## CE 14:1

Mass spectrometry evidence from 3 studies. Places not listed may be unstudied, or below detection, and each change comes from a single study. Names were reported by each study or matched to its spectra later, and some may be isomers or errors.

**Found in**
• blood plasma (Homo sapiens) | 2 studies
• blood serum (Homo sapiens) | 1 study

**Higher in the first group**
• 6-month convalescence vs acute COVID-19, in EDTA blood plasma of adults: 2.1× (n=117)

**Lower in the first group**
• acute COVID-19 (at hospital admission) vs healthy controls, in EDTA blood plasma of adults: 2.3× (n=28)